CL 16:0_16:0_18:1_18:2

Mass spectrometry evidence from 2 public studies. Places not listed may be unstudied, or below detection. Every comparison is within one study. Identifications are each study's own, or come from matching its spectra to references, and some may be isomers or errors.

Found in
CEM-T4 cells (Homo sapiens) [1 study]
Jurkat cells (Homo sapiens) [1 study]
MOLT-4 cells (Homo sapiens) [1 study]
ED cells (Homo sapiens) [1 study]
MT-4 cells (Homo sapiens) [1 study]
TL-Om1 cells (Homo sapiens) [1 study]
liver (Mus musculus) [1 study]